Title: Time course of dissolved metabolites in axenic and bacterial co-cultures of the diatom Thalassiosira pseudonana

Seven-day axenic cultures of the diatom Thalassiosira pseudonana in carbon-free L1+Si medium were either left axenic or inoculated with one of three heterotrophic bacteria: Ruegeria pomeroyi DSS-3 (Rhodobacterales), Stenotrophomonas sp. SKA14 (Gammaproteobacteria) or Polaribacter dokdonensis (Flavobacteriia). Filtrates were sampled 8, 24 and 49 hours later. Compounds that are lower in a co-culture than in the axenic control at the same time point point to uptake by that bacterium. Metabolites were derivatized with benzoyl chloride and quantified by targeted LC-MS/MS in positive ion mode.

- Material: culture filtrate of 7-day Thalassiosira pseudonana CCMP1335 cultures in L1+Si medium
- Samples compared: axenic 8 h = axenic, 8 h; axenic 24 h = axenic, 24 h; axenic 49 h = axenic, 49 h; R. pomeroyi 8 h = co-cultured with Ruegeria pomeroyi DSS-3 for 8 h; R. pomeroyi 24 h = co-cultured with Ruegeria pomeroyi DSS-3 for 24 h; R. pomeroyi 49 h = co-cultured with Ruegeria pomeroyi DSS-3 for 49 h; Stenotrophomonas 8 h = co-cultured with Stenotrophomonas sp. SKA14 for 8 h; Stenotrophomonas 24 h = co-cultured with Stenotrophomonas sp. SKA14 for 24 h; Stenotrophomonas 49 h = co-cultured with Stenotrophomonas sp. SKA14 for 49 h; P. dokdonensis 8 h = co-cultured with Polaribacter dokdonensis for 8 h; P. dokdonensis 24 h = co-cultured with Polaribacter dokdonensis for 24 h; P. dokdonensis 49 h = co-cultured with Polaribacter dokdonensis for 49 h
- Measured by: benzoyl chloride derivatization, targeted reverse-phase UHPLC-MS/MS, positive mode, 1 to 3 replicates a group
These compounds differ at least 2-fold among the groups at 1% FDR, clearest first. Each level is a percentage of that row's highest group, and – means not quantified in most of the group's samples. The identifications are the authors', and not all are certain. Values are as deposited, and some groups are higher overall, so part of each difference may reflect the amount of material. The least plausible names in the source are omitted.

molecule,axenic 8 h,axenic 24 h,axenic 49 h,R. pomeroyi 8 h,R. pomeroyi 24 h,R. pomeroyi 49 h,Stenotrophomonas 8 h,Stenotrophomonas 24 h,Stenotrophomonas 49 h,P. dokdonensis 8 h,P. dokdonensis 24 h,P. dokdonensis 49 h
Chitobiose,51,100,78,22,55,43,51,43,53,<1,<1,<1
Lysine,11,13,100,2,1,8,14,17,24,32,46,65
Arginine,35,50,82,3,5,14,48,58,100,57,67,93
Serine,5,5,100,2,2,4,7,7,6,5,5,8
Leucine,25,33,100,16,4,4,35,37,58,35,38,53
Ectoine,11,12,54,22,100,5,15,15,21,10,12,25
Asparagine,49,57,85,46,49,3,71,81,91,61,68,100
Glutamine,56,58,79,50,49,5,69,76,89,54,61,100

Chitobiose, a chitin disaccharide, falls to near zero in the Polaribacter co-cultures by 24 and 49 hours, which fits that group's use of polysaccharide components. In the single 49-hour Ruegeria co-culture, asparagine and glutamine drop to a few percent of their maxima. Serine, lysine and leucine peak in the axenic cultures at 49 hours, where no bacteria were present to consume them, but several time points rest on a single culture.